**PE P-16:0_18:1**

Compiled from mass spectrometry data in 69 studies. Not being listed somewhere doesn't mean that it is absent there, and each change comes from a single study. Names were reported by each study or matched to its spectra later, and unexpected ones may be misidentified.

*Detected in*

- blood plasma (Homo sapiens)	8 studies
- liver (Mus musculus)	5 studies
- heart (Mus musculus)	3 studies
- saliva (Homo sapiens)	2 studies
- brain (Mus musculus)	2 studies
- colon contents (Mus musculus)	2 studies
- liver (Canis lupus familiaris)	1 study
- lung (Canis lupus familiaris)	1 study
- lung (Canis lupus familiaris with Toxocara canis)	1 study
- blood serum (Gallus gallus)	1 study
- HCT116 cells (Homo sapiens)	1 study
- colorectal tumor (Homo sapiens)	1 study
- HEC-1-B cells (Homo sapiens)	1 study
- skin fibroblasts (Homo sapiens)	1 study
- 786-O xenograft tumor (Homo sapiens with Mus musculus)	1 study
- glioma cells (Homo sapiens)	1 study
- cortical organoids (Homo sapiens)	1 study
- breast milk (Homo sapiens)	1 study
- bronchial epithelial lining fluid (Homo sapiens)	1 study
- sputum (Homo sapiens)	1 study
- Ramos cells (Homo sapiens)	1 study
- urine (Homo sapiens)	1 study
- feces (Homo sapiens)	1 study
- blood serum (Homo sapiens)	1 study
- red blood cells (Homo sapiens)	1 study
- gingiva (Homo sapiens)	1 study
- meningioma (Homo sapiens)	1 study
- MRC-5 cells (Homo sapiens)	1 study
- MRC-5 cells (Homo sapiens with Human betaherpesvirus 5)	1 study
- OVCAR-8 cells (Homo sapiens)	1 study
- corpus callosum (Homo sapiens)	1 study
- PANC-1 cells (Homo sapiens)	1 study
- SW1990 cells (Homo sapiens)	1 study
- breast cancer cell lines (Homo sapiens)	1 study
- embryonic fibroblasts (Mus musculus)	1 study
- blood serum (Mus musculus)	1 study
- EO771 cells (Mus musculus)	1 study
- tumor-associated macrophages (Mus musculus)	1 study
- skin wound (Mus musculus)	1 study
- spleen B cells (Mus musculus)	1 study
- skin (Mus musculus)	1 study
- colon (Mus musculus)	1 study
- C2C12 cells (Mus musculus)	1 study
- colon contents (Mus musculus with Toxoplasma gondii)	1 study
- blood plasma (Mus musculus)	1 study
- lens (Mus musculus)	1 study
- lens fiber cells (Mus musculus)	1 study
- epididymal white adipose tissue (Mus musculus)	1 study
- skeletal muscle (Mus musculus)	1 study
- visceral white adipose tissue (Mus musculus)	1 study
- embryonic stem cells (Mus musculus)	1 study
- eye (Mus musculus)	1 study
- testis (Mus musculus)	1 study
- cerebral cortex (Mus musculus)	1 study
- retina (Mus musculus)	1 study
- colon contents (Mus musculus with Trichinella spiralis)	1 study
- hippocampus (Mus musculus)	1 study
- alveolar macrophages (Mus musculus)	1 study
- rumen fluid (Ovis aries)	1 study
- left ventricle (Papio anubis)	1 study
- blood serum (Rattus norvegicus)	1 study
- heart (Sus scrofa)	1 study
- liver (Sus scrofa)	1 study
- blubber (Tursiops truncatus)	1 study

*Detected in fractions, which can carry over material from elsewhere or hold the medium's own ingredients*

- urine, extracellular vesicles (Homo sapiens)	1 study

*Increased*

- serum of adult COVID-19 patients without major comorbidities | critical vs asymptomatic COVID-19 | 1.5x (n=5)
- serum of adult COVID-19 patients without major comorbidities | fatal vs asymptomatic COVID-19 | 1.8x (n=16)

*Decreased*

- human EDTA blood plasma from adults in HLA-identical sibling stem cell transplant pairs | transplant recipients at acute GVHD onset vs healthy sibling donors | 1.8x (n=26)
- epididymal white adipose tissue of adult male C57BL/6J mice | high-fat diet vs standard diet, wild type | 2.1x (n=5)
- liver of adult male C57BL/6J mice | high-fat diet vs standard diet, wild type | 1.8x (n=5)
- liver of adult male C57BL/6J mice | high-fat diet vs standard diet, NQO1 transgenic | 1.8x (n=5)
- human meningioma tumour tissue | grade II (atypical) vs grade I (benign) meningioma | 1.5x (n=16)
- human meningioma tumour tissue | grade III (anaplastic) vs grade I (benign) meningioma | 2.5x (n=6)
- human MRC-5 lung fibroblasts | PEX3 knockout vs non-targeting control, both uninfected | 2.3x (n=3)
- human MRC-5 lung fibroblasts | PEX3 knockout vs non-targeting control, both HCMV-infected | 2.1x (n=3)
- visceral white adipose tissue of adult male C57BL/6J mice | high-fat diet vs standard diet, wild type | 2.2x (n=5)
- visceral white adipose tissue of adult male C57BL/6J mice | high-fat diet vs standard diet, NQO1 transgenic | 2.2x (n=5)